Catechol sulfate

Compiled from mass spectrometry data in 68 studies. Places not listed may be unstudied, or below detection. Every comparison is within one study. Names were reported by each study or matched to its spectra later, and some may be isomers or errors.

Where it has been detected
blood plasma (Homo sapiens) — 17 studies
blood serum (Mus musculus) — 10 studies
blood serum (Homo sapiens) — 8 studies
urine (Homo sapiens) — 5 studies
blood serum (Rattus norvegicus) — 4 studies
feces (Homo sapiens) — 3 studies
liver (Mus musculus) — 3 studies
blood serum (Sus scrofa) — 3 studies
breast milk (Homo sapiens) — 2 studies
feces (Mus musculus) — 2 studies
gastrocnemius muscle (Mus musculus) — 2 studies
brain (Mus musculus) — 2 studies
milk (Bos taurus) — 1 study
colostrum (Homo sapiens) — 1 study
kidney (Homo sapiens) — 1 study
bronchial epithelial lining fluid (Homo sapiens) — 1 study
sputum (Homo sapiens) — 1 study
skin (Homo sapiens) — 1 study
patient-derived xenograft tumor (Homo sapiens with Mus musculus) — 1 study
breast tumor (Homo sapiens) — 1 study
uterine fluid (Homo sapiens) — 1 study
glioblastoma xenograft (Homo sapiens with Mus musculus) — 1 study
pancreas (Homo sapiens) — 1 study
feces (Mus musculus with Limosilactobacillus fermentum) — 1 study
blood plasma (Mus musculus) — 1 study
cecal contents (Mus musculus) — 1 study
lung (Mus musculus) — 1 study
placenta (Mus musculus) — 1 study
fetal serum (Mus musculus) — 1 study
striatum (Mus musculus) — 1 study
heart (Mus musculus) — 1 study

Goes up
transplant recipients without GvHD (day 90) vs healthy sibling donors — EDTA blood plasma of adults — 2.1x (n=31)
high-fat diet vs standard diet, wild type — blood serum of adult male C57BL/6J mice — 6.7x (n=4)
high-fat diet vs standard diet, NQO1 transgenic — blood serum of adult male C57BL/6J mice — 2.9x (n=5)
Charles River (hyperparasitemia-susceptible) vs Jackson (resistant) vendor mice — blood serum of 7-week-old female C57BL/6 mice — 1.8x (n=6)

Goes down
ultra-processed diet vs unprocessed diet (2 weeks each, crossover) — fasting blood plasma of adults in an inpatient feeding trial — 2.1x (n=20)
acute GVHD onset vs no GVHD (day 90), allogeneic stem cell transplant recipients — human EDTA blood plasma from adults in HLA-identical sibling stem cell transplant pairs — 4.6x (n=26)
transplant recipients without GVHD (day 90) vs healthy sibling donors — human EDTA blood plasma from adults in HLA-identical sibling stem cell transplant pairs — 2.2x (n=30)
transplant recipients at acute GVHD onset vs healthy sibling donors — human EDTA blood plasma from adults in HLA-identical sibling stem cell transplant pairs — 11x (n=26)
control purified diet vs chow, at baseline (0 h) — blood serum of mice — 11x (n=5)
ketogenic diet vs chow, at baseline (0 h) — blood serum of mice — 24x (n=5)
Saccharomyces boulardii vs none, both with acute pancreatitis — blood serum of C57BL/6 mice with cerulein-induced acute pancreatitis — 1.7x (n=6)
ccRCC tumour vs adjacent normal kidney — surgically resected human kidney tissue from clear cell renal cell carcinoma patients — 5.3x (n=11)
high-fat high-sucrose diet vs low-fat low-sucrose diet — liver of C57BL/6 mice — 1.8x (n=8)